Metabolites identified in human colorectal cancer tissue by untargeted LC-MS

Surgically removed colorectal cancer specimens were snap-frozen and extracted with cold methanol, acetonitrile and water. Metabolites were then profiled by liquid chromatography with high-resolution mass spectrometry in positive and negative ion modes. The study behind these samples links KRAS-driven lactate production to protein lactylation, aspartate and pyrimidine synthesis, and resistance to the chemotherapy drug 5-fluorouracil.

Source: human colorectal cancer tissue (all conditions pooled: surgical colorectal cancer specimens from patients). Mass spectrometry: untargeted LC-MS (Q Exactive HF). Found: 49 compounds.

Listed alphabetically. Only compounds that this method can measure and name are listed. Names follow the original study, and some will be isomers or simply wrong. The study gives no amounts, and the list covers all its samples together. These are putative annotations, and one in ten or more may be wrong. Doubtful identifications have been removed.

  1-Methylhypoxanthine
  1-Methylxanthine
  2-Aminoadipic acid
  2-Methylguanosine
  3-(3-Amino-3-carboxypropyl)uridine
  ADMA
  ADP
  Azelaic acid
  cAMP
  Citric acid
  Creatinine
  Cyclo(Pro-Arg)
  Cytidine
  Deoxyinosine
  gamma-Glu-Leu
  gamma-Glu-Met
  gamma-Glu-Tyr
  Glycerophosphocholine
  GMP
  Guanine
  Hydroxyphenyllactic acid
  Kynurenine
  Leu-Gln
  Methionine
  N-Acetylglutamic acid
  N-Acetylvaline
  N1-Acetylspermine
  N2,N2-Dimethylguanosine
  N6,N6,N6-Trimethyllysine
  N6-Methyladenine
  N8-Acetylspermidine
  Ornithine
  Phe-Ala
  Phe-Gly
  Pipecolic acid
  Proline
  Putrescine
  Pyridoxine
  Pyroglutamic acid
  S-Adenosylhomocysteine
  S-Adenosylmethionine
  Spermine
  Thioproline
  Threonine
  Tyrosine
  UMP
  Uracil
  Val-Gly
  Xanthosine

Several polyamines and their acetylated forms are identified, including putrescine, spermine, N1-acetylspermine and N8-acetylspermidine; polyamine synthesis is typically active in proliferating tumours. S-adenosylmethionine and S-adenosylhomocysteine represent the methyl-donor cycle. Modified nucleosides such as 2-methylguanosine and N2,N2-dimethylguanosine are also present; these are usually released when RNA is broken down.